Lipids in inguinal white adipose tissue of Sprague Dawley rats

Inguinal subcutaneous white fat was taken from adult female Sprague Dawley rats. Its lipid extract was analysed by untargeted reversed-phase LC-MS/MS in negative ion mode. This mode favours free fatty acids, phospholipids and lysophospholipids, while triglycerides are largely missed.

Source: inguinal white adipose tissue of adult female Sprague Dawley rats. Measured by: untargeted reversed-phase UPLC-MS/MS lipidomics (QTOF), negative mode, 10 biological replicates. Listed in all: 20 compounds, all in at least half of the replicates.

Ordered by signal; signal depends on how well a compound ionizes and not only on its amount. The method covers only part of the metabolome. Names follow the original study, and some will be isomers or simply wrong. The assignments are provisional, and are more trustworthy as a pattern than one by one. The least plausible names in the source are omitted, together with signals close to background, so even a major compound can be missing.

  Linoleic acid
  Oleic acid
  PE P-18:0_22:6
  LPE 18:0
  Adrenic acid
  PS 18:0_20:4
  Docosahexaenoic acid
  LPE 18:1
  Taurine
  Phenylalanine
  LPI 18:0
  alpha-Linolenic acid
  PE P-18:0/22:4
  9,10-DiHOME
  PA 18:1_18:1
  Palmitic acid
  PE 16:0_18:2
  Stearic acid
  FA 20:3
  Palmitoleic acid

Linoleic and oleic acids dominate the free fatty acid signal, which fits a diet rich in plant oils. The long-chain polyunsaturated acids adrenic acid and DHA are also present. Plasmalogen ethanolamine phospholipids and lysophospholipids make up much of the polar lipid signal.